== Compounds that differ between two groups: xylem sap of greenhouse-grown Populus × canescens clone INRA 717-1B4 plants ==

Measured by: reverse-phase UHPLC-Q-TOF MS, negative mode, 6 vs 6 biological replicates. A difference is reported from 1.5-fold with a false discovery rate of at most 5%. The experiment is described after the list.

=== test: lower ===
Salicylic acid: 9.3×, 6/6 agree; G(8-O-4)X(8-O-4)X: 8.4×, 5/5 agree; 2-Hydroxybenzyl alcohol: 7.5×, 6/6 agree; Populin: 6.7×, 2/2 agree; 4-Hydroxybenzoic acid glucoside: 6.2×, 6/6 agree; Gentisic acid 5-O-glucoside: 4.5×, 6/6 agree; G(8-O-4)X: 4.2×, 6/6 agree; G(8-O-4)G(8-O-4)S(8-5)G: 3.7×, 6/6 agree; Dihydroxybenzoic acid: 3.7×, 6/6 agree; 2'-O-Acetylsalicin: 3.5×, 6/6 agree; Salicylic acid glucoside: 3.3×, 6/6 agree; G(8-O-4)S: 2.9×, 6/6 agree; Arbutin: 2.9×, 6/6 agree; G(8-O-4)S(8-5)G: 2.8×, 6/6 agree; Galloyl glucose: 2.7×, 6/6 agree; 7-O-Methylnaringenin furanosyl-(1-6)-glucopyranoside: 2.4×, 6/6 agree; Salicortin: 2.2×, 6/6 agree; Salirepin: 2.1×, 6/6 agree; Syringic acid glucoside: 2.1×, 5/5 agree; Tremulacin: 2.1×, 6/6 agree; Vanillic acid glucoside: 2.1×, 6/6 agree; Isograndidentatin A: 2.1×, 6/6 agree; Isosalicin: 2×, 6/6 agree; Grandidentatin: 1.8×, 6/6 agree.

The two groups: nitrate vs ammonium, both at 8.0 mM. Greenhouse poplars (Populus × canescens, clone INRA 717-1B4) were supplied with either 8 mM nitrate or 8 mM ammonium for three weeks, following an eight-week pretreatment with the same nitrogen form. Xylem sap was collected from decapitated stumps by root pressure. Salicylic acid is a defense hormone, and the salicinoids are salicyl-alcohol-derived phenolic glycosides that are characteristic of poplars and willows.

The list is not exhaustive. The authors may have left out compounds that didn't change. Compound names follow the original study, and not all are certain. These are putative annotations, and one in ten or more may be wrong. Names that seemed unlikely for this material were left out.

At this high supply, sap from nitrate-fed plants contains lower levels of many phenolics. The largest drops are in salicylic acid, a lignin trimer, salicyl alcohol (2-hydroxybenzyl alcohol), populin and 4-hydroxybenzoic acid glucoside.